Fecal metabolites of wild versus captive Gansu red deer (Cervus elaphus kansuensis), positive-ion LC-MS

This comparison sets feces of wild Gansu red deer in a nature reserve against those of deer kept on a forest farm and fed by hand year-round, all collected in summer. Farm samples were taken at defecation, while wild samples were recovered from the ground shortly after the herd left. Metabolites were measured by reversed-phase LC-MS in positive-ion mode; diet, habitat and gut microbiota all differ between the two groups.

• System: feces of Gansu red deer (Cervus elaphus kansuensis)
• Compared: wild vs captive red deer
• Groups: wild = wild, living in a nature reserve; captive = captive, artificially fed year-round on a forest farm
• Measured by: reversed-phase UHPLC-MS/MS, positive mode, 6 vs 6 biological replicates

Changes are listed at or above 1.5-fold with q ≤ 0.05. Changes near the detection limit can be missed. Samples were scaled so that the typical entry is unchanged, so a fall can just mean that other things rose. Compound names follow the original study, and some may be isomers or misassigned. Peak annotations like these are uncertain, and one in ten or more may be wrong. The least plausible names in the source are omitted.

Of 69 compounds compared, 11 were higher and 18 lower in “wild” than in “captive”.

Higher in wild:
• LPA 18:0: 18x
• Luteolin: 15x
• Kaempferol: 11x
• Phenylacetylglycine: 7x
• Sphinganine: 5.9x
• MG 18:1: 4.5x
• Allolithocholic acid: 4.1x
• MG 16:0: 3.8x
• MG 14:0: 2.3x
• Choline: 1.6x
• Guanidoacetic acid: 1.5x

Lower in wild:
• gamma-Glu-Met: 29x
• Deoxyadenosine: 12x
• Stercobilin: 12x
• N-Acetyltryptophan: 9.4x
• LPE 18:1: 8.5x
• Adenosine: 8.5x
• Kynurenine: 7.4x
• 2-Methylbutyrylcarnitine: 7.1x
• LPE 16:0: 6.2x
• CAR 4:0: 6.1x
• LPE 18:2: 5.1x
• gamma-Glu-Leu: 4x
• Phenethylamine: 3.6x
• 5'-Methylthioadenosine: 2.7x
• Deoxyuridine: 2x
• Ala-Gln: 1.9x
• Glucuronic acid: 1.6x
• Val-Ser: 1.6x

The plant flavonoids luteolin and kaempferol were 15- and 11-fold higher in wild deer feces, fitting a diet of natural forage, and monoacylglycerols were also raised. Stercobilin, adenosine and deoxyadenosine, lysophosphatidylethanolamines, short acylcarnitines and gamma-glutamyl dipeptides were lower in the wild group. Differences in diet, environment and sample collection are inseparable here, and the wild feces could not be traced to distinct individuals.